# LPC 22:3

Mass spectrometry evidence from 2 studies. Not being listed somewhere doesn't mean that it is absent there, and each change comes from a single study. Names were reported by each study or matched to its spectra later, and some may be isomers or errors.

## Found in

• colon (Macaca fascicularis) | 1 study
• ovary (Mytilus edulis) | 1 study
• testis (Mytilus edulis) | 1 study